Metabolites in lyophilized non-fermented cow's milk

Lyophilized cow's milk from several separate productions was reconstituted in water and profiled by untargeted LC-MS/MS. It served as the unfermented reference for a yogurt product that was fed to mice.

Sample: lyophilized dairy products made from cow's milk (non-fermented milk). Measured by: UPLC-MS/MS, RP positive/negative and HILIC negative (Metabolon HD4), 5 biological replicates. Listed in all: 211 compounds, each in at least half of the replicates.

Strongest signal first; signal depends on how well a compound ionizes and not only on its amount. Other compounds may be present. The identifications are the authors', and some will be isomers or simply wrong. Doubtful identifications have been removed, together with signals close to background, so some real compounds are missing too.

{"Rank": 1, "Compound": "Citric acid"}
{"Rank": 2, "Compound": "Lactose"}
{"Rank": 3, "Compound": "Orotic acid"}
{"Rank": 4, "Compound": "Creatine"}
{"Rank": 5, "Compound": "Glycerophosphocholine"}
{"Rank": 6, "Compound": "myo-Inositol"}
{"Rank": 7, "Compound": "Hippuric acid"}
{"Rank": 8, "Compound": "Choline"}
{"Rank": 9, "Compound": "Betaine"}
{"Rank": 10, "Compound": "CAR 2:0"}
{"Rank": 11, "Compound": "Creatinine"}
{"Rank": 12, "Compound": "Malic acid"}
{"Rank": 13, "Compound": "Glutamic acid"}
{"Rank": 14, "Compound": "Carnitine"}
{"Rank": 15, "Compound": "2-Oxoglutaric acid"}
{"Rank": 16, "Compound": "Aconitic acid"}
{"Rank": 17, "Compound": "5-Aminovaleric acid betaine"}
{"Rank": 18, "Compound": "Ribulonic acid or Xylulonic acid (tentative)"}
{"Rank": 19, "Compound": "N-Acetylglucosamine or N-Acetylgalactosamine"}
{"Rank": 20, "Compound": "2-Hydroxyglutaric acid"}
{"Rank": 21, "Compound": "Sulfate (tentative)"}
{"Rank": 22, "Compound": "N-Acetylmannosamine"}
{"Rank": 23, "Compound": "Glucose"}
{"Rank": 24, "Compound": "Succinic acid"}
{"Rank": 25, "Compound": "Phosphocholine"}
{"Rank": 26, "Compound": "p-Cresol sulfate"}
{"Rank": 27, "Compound": "Pantothenic acid"}
{"Rank": 28, "Compound": "Deoxycarnitine"}
{"Rank": 29, "Compound": "Glyceric acid"}
{"Rank": 30, "Compound": "Proline"}
{"Rank": 31, "Compound": "Threonic acid"}
{"Rank": 32, "Compound": "N-Acetylglucosamine 1-phosphate"}
{"Rank": 33, "Compound": "Arabonic acid or Xylonic acid"}
{"Rank": 34, "Compound": "Arginine"}
{"Rank": 35, "Compound": "4-Pyridoxic acid"}
{"Rank": 36, "Compound": "Urea"}
{"Rank": 37, "Compound": "Dihydroorotic acid"}
{"Rank": 38, "Compound": "CAR 3:0"}
{"Rank": 39, "Compound": "CAR 4:0"}
{"Rank": 40, "Compound": "Allantoin"}
{"Rank": 41, "Compound": "Phenylacetylglycine"}
{"Rank": 42, "Compound": "Phosphate"}
{"Rank": 43, "Compound": "Catechol sulfate"}
{"Rank": 44, "Compound": "Cytidine"}
{"Rank": 45, "Compound": "Gluconic acid"}
{"Rank": 46, "Compound": "Glycerophosphoethanolamine"}
{"Rank": 47, "Compound": "Erythrose"}
{"Rank": 48, "Compound": "3-Hydroxy-3-methylglutaric acid"}
{"Rank": 49, "Compound": "Aspartic acid"}
{"Rank": 50, "Compound": "Alanine"}
{"Rank": 51, "Compound": "CAR 5:0"}
{"Rank": 52, "Compound": "Glycerophosphoinositol (tentative)"}
{"Rank": 53, "Compound": "Capric acid"}
{"Rank": 54, "Compound": "Trehalose 6-phosphate"}
{"Rank": 55, "Compound": "Uric acid"}
{"Rank": 56, "Compound": "Lactic acid"}
{"Rank": 57, "Compound": "Isocitric lactone"}
{"Rank": 58, "Compound": "Uridine"}
{"Rank": 59, "Compound": "Lysine"}
{"Rank": 60, "Compound": "Isoleucine"}
{"Rank": 61, "Compound": "Citrulline"}
{"Rank": 62, "Compound": "Nicotinamide"}
{"Rank": 63, "Compound": "Fumaric acid"}
{"Rank": 64, "Compound": "N-Acetylneuraminic acid"}
{"Rank": 65, "Compound": "4-Ethylphenyl sulfate"}
{"Rank": 66, "Compound": "Trimethylamine N-oxide"}
{"Rank": 67, "Compound": "Glycine"}
{"Rank": 68, "Compound": "Hydroxyproline"}
{"Rank": 69, "Compound": "4-Methylcatechol sulfate"}
{"Rank": 70, "Compound": "Leucine"}
{"Rank": 71, "Compound": "Valine"}
{"Rank": 72, "Compound": "Galactose 1-phosphate"}
{"Rank": 73, "Compound": "Glucuronic acid"}
{"Rank": 74, "Compound": "Cinnamoylglycine"}
{"Rank": 75, "Compound": "Cholesterol"}
{"Rank": 76, "Compound": "Phosphoethanolamine"}
{"Rank": 77, "Compound": "Mannose"}
{"Rank": 78, "Compound": "alpha-Tocopherol"}
{"Rank": 79, "Compound": "Phenol sulfate"}
{"Rank": 80, "Compound": "Taurine"}
{"Rank": 81, "Compound": "Glutamine"}
{"Rank": 82, "Compound": "Pyridoxal"}
{"Rank": 83, "Compound": "Pipecolic acid"}
{"Rank": 84, "Compound": "Glycerol 3-phosphate"}
{"Rank": 85, "Compound": "Riboflavin"}
{"Rank": 86, "Compound": "Glycerophosphoglycerol"}
{"Rank": 87, "Compound": "Pseudouridine"}
{"Rank": 88, "Compound": "3-Hydroxybutyric acid"}
{"Rank": 89, "Compound": "Asparagine"}
{"Rank": 90, "Compound": "Threonine"}
{"Rank": 91, "Compound": "N6,N6,N6-Trimethyllysine"}
{"Rank": 92, "Compound": "Sedoheptulose"}
{"Rank": 93, "Compound": "Phenylalanine"}
{"Rank": 94, "Compound": "Serine"}
{"Rank": 95, "Compound": "N-Methylproline"}
{"Rank": 96, "Compound": "Ornithine"}
{"Rank": 97, "Compound": "3-Hydroxybutyrylcarnitine"}
{"Rank": 98, "Compound": "7-Methylguanine"}
{"Rank": 99, "Compound": "Fructose"}
{"Rank": 100, "Compound": "beta-Citrylglutamic acid"}
{"Rank": 101, "Compound": "Arabitol or Xylitol"}
{"Rank": 102, "Compound": "Homostachydrine (tentative)"}
{"Rank": 103, "Compound": "Stachydrine"}
{"Rank": 104, "Compound": "Pyroglutamic acid"}
{"Rank": 105, "Compound": "Propionylglycine"}
{"Rank": 106, "Compound": "Dihydrouridine"}
{"Rank": 107, "Compound": "2-Oxoadipic acid"}
{"Rank": 108, "Compound": "Caproic acid"}
{"Rank": 109, "Compound": "Deoxycytidine"}
{"Rank": 110, "Compound": "Dehydroascorbic acid"}
{"Rank": 111, "Compound": "Caprylic acid"}
{"Rank": 112, "Compound": "Indoxyl sulfate"}
{"Rank": 113, "Compound": "Tryptophan"}
{"Rank": 114, "Compound": "Equol sulfate"}
{"Rank": 115, "Compound": "Glycerophosphoserine (tentative)"}
{"Rank": 116, "Compound": "1,5-Anhydroglucitol"}
{"Rank": 117, "Compound": "4-Hydroxyphenyllactic acid"}
{"Rank": 118, "Compound": "3-Hydroxyhippuric acid"}
{"Rank": 119, "Compound": "Tricarballylic acid"}
{"Rank": 120, "Compound": "3'-Sialyllactose"}
{"Rank": 121, "Compound": "Ribulose or Xylulose"}
{"Rank": 122, "Compound": "Pyrraline"}
{"Rank": 123, "Compound": "Glycerol"}
{"Rank": 124, "Compound": "Pyridoxamine"}
{"Rank": 125, "Compound": "Glucose 6-phosphate"}
{"Rank": 126, "Compound": "2-Methylbutyrylglycine"}
{"Rank": 127, "Compound": "Thiamine"}
{"Rank": 128, "Compound": "CMP"}
{"Rank": 129, "Compound": "2-Methylcitric acid or Homocitric acid"}
{"Rank": 130, "Compound": "Pyroglutamine (tentative)"}
{"Rank": 131, "Compound": "Mannitol or Sorbitol"}
{"Rank": 132, "Compound": "Xylose"}
{"Rank": 133, "Compound": "Pyruvic acid"}
{"Rank": 134, "Compound": "Tyrosine"}
{"Rank": 135, "Compound": "Ferulic acid 4-sulfate"}
{"Rank": 136, "Compound": "Carbamoylaspartic acid"}
{"Rank": 137, "Compound": "Inosine"}
{"Rank": 138, "Compound": "5'-Methylthioadenosine"}
{"Rank": 139, "Compound": "Allantoic acid"}
{"Rank": 140, "Compound": "Orotidine"}
{"Rank": 141, "Compound": "Succinylcarnitine"}
{"Rank": 142, "Compound": "Homoarginine"}
{"Rank": 143, "Compound": "cAMP"}
{"Rank": 144, "Compound": "Tiglylcarnitine"}
{"Rank": 145, "Compound": "Uracil"}
{"Rank": 146, "Compound": "N-Acetylserine"}
{"Rank": 147, "Compound": "2-Aminoadipic acid"}
{"Rank": 148, "Compound": "Ribitol"}
{"Rank": 149, "Compound": "6-Oxopiperidine-2-carboxylic acid"}
{"Rank": 150, "Compound": "Thymidine"}
{"Rank": 151, "Compound": "Guanosine"}
{"Rank": 152, "Compound": "Methylmalonic acid"}
{"Rank": 153, "Compound": "4-Hydroxyphenylpyruvic acid"}
{"Rank": 154, "Compound": "2-Hydroxyadipic acid"}
{"Rank": 155, "Compound": "3-Ethylphenyl sulfate"}
{"Rank": 156, "Compound": "13-HODE or 9-HODE"}
{"Rank": 157, "Compound": "3-Hydroxyisobutyric acid"}
{"Rank": 158, "Compound": "Arabinose"}
{"Rank": 159, "Compound": "Isovalerylglycine"}
{"Rank": 160, "Compound": "2-Hydroxybutyric acid or 2-Hydroxyisobutyric acid"}
{"Rank": 161, "Compound": "4-Hydroxyphenylacetylglycine"}
{"Rank": 162, "Compound": "Ketoleucine"}
{"Rank": 163, "Compound": "1-Methyladenosine"}
{"Rank": 164, "Compound": "Sucrose"}
{"Rank": 165, "Compound": "Glutaric acid"}
{"Rank": 166, "Compound": "Phenylpropionylglycine"}
{"Rank": 167, "Compound": "3-Ureidopropionic acid"}
{"Rank": 168, "Compound": "N-Acetylglucosamine 6-phosphate"}
{"Rank": 169, "Compound": "Adenosine"}
{"Rank": 170, "Compound": "9,10-DiHOME"}
{"Rank": 171, "Compound": "3-Hydroxyisovaleric acid"}
{"Rank": 172, "Compound": "Cholest-4-en-3-one"}
{"Rank": 173, "Compound": "Kynurenic acid"}
{"Rank": 174, "Compound": "Glycocholic acid"}
{"Rank": 175, "Compound": "Ethylmalonic acid"}
{"Rank": 176, "Compound": "3-Hydroxydodecanoic acid"}
{"Rank": 177, "Compound": "3-Hydroxydecanoic acid"}
{"Rank": 178, "Compound": "12,13-DiHOME"}
{"Rank": 179, "Compound": "Methylsuccinic acid"}
{"Rank": 180, "Compound": "4-Hydroxyhippuric acid"}
{"Rank": 181, "Compound": "2-Furoylglycine"}
{"Rank": 182, "Compound": "Deoxyuridine"}
{"Rank": 183, "Compound": "4-Acetamidobutanoic acid"}
{"Rank": 184, "Compound": "N-Acetylthreonine"}
{"Rank": 185, "Compound": "N-Acetylalanine"}
{"Rank": 186, "Compound": "Sphinganine"}
{"Rank": 187, "Compound": "3-Hydroxyoctanoic acid"}
{"Rank": 188, "Compound": "Valerylglycine"}
{"Rank": 189, "Compound": "6'-Sialyllactose"}
{"Rank": 190, "Compound": "2-Hydroxy-3-methylbutyric acid"}
{"Rank": 191, "Compound": "N5-Acetylornithine"}
{"Rank": 192, "Compound": "Galactonic acid"}
{"Rank": 193, "Compound": "Biliverdin"}
{"Rank": 194, "Compound": "Butyrylglycine"}
{"Rank": 195, "Compound": "gamma-Tocopherol or beta-Tocopherol"}
{"Rank": 196, "Compound": "3-Hydroxyhexanoic acid"}
{"Rank": 197, "Compound": "6-Hydroxyindole sulfate"}
{"Rank": 198, "Compound": "3-Methoxycatechol sulfate"}
{"Rank": 199, "Compound": "2-Isopropylmalic acid"}
{"Rank": 200, "Compound": "FMN"}
{"Rank": 201, "Compound": "N,N'-Diacetylchitobiose"}
{"Rank": 202, "Compound": "1,2,3-Benzenetriol sulfate"}
{"Rank": 203, "Compound": "AICAR"}
{"Rank": 204, "Compound": "3-Methylglutaconic acid"}
{"Rank": 205, "Compound": "Galactitol"}
{"Rank": 206, "Compound": "Guaiacol sulfate"}
{"Rank": 207, "Compound": "Isobutyrylglycine"}
{"Rank": 208, "Compound": "Pyroglutamylleucine (tentative)"}
{"Rank": 209, "Compound": "N-Acetylmethionine"}
{"Rank": 210, "Compound": "Hypotaurine"}
{"Rank": 211, "Compound": "N-Acetylglutamic acid"}

Citric acid, lactose and orotic acid head the list, followed by creatine, glycerophosphocholine, myo-inositol and hippuric acid. Orotic acid and hippuric acid are well-known constituents of bovine milk.